**PI 32:0**

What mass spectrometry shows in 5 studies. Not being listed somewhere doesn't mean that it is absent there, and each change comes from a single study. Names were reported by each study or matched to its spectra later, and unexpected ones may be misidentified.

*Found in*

• MDA-MB-468 cells (Homo sapiens); 1 study
• blood plasma (Homo sapiens); 1 study
• inner ear (Mus musculus); 1 study
• oocytes (Sus scrofa); 1 study

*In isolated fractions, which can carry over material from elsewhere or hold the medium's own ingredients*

• liver, microsomes (Gadus morhua); 1 study